Metabolites detected in Chinese hamster ovary cells by positive-mode reverse-phase LC-MS

Chinese hamster ovary (CHO) cells were extracted with cold aqueous methanol and profiled by untargeted reverse-phase liquid chromatography–mass spectrometry in positive ionization mode. The study examined how apolipoprotein E (ApoE), a lipid-transport protein whose E4 variant is linked to altered lipid metabolism and mitochondrial dysfunction, shapes cellular metabolism. Control and ApoE-related treated cells are pooled here, so the page lists what was detected in the cells overall.

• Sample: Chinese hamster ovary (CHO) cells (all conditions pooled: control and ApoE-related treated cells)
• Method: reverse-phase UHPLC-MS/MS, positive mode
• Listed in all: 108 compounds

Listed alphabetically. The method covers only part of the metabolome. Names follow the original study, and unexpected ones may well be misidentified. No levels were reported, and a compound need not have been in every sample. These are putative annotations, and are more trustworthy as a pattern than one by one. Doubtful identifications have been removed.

• 1-Methylnicotinamide
• 2-Phosphoglyceric acid
• 4'-Phosphopantothenic acid
• 5'-Methylthioadenosine
• Adenosine
• ADP
• ADP-ribose
• Ala-Phe
• Ala-Ser
• Alanine
• AMP
• Arg-Phe
• Arginine
• Aspartic acid
• ATP
• CAR 10:0
• CAR 12:0
• CAR 14:0
• CAR 16:0
• CAR 16:1
• CAR 18:0
• CAR 18:1
• CAR 18:2
• CAR 4:0
• CAR 5:0
• Carnitine
• CDP
• CDP-choline
• Cer 18:1;O2/16:0
• Choline
• CMP
• Creatinine
• Cys-Gly
• Cytosine
• Dimethylarginine
• FAD
• GDP
• Glutamic acid
• Glutamine
• Glutathione
• Glutathione disulfide
• Glycerophosphocholine
• GMP
• Guanosine
• Histidine
• Inosine
• Isoleucine
• Leu-Ala
• Leu-Leu
• Leu-Tyr
• LPC 14:0
• LPC 16:0
• LPC 16:1
• LPC 18:1
• LPC 20:3
• LPC 20:4
• LPE 16:0
• LPE 18:1
• LPE 18:2
• LPI 18:1
• Lysine
• Malic acid
• Met-Phe
• Methionine
• MG 16:0
• N-Acetylalanine
• N-Acetylneuraminic acid
• NAD+
• NADP+
• Nicotinamide
• Palmitamide
• Pantetheine
• Pantetheine 4'-phosphate
• Pantothenic acid
• PC 16:0_22:6
• PC 18:1_18:1
• Phe-Asn
• Phe-Glu
• Phe-Gly
• Phe-Ser
• Phe-Val
• Phenylalanine
• Phosphate
• Phosphocholine
• Phosphocreatine
• Pro-Ile
• Proline
• Pyridoxine
• S-Adenosylhomocysteine
• S-Adenosylmethionine
• Ser-Glu
• Ser-Leu
• Ser-Phe
• SM 18:1;O2/16:0
• SM 18:1;O2/24:1
• Spermidine
• Taurine
• Thiamine
• Thiamine pyrophosphate
• Trp-Asn
• Tryptophan
• Tyr-Leu
• Tyr-Phe
• Tyr-Trp
• Tyrosine
• UDP
• Uracil
• Val-Leu

A series of acylcarnitines, from short chains such as CAR 4:0 to long chains such as CAR 18:2, is detected alongside free carnitine, reflecting fatty-acid transport into mitochondria. Cofactors including NAD+, NADP+, FAD, thiamine pyrophosphate, S-adenosylmethionine and the pantothenate-to-pantetheine route toward coenzyme A are also present, together with choline-pathway intermediates and many dipeptides. Some vitamins such as pyridoxine and thiamine may partly come from the culture medium.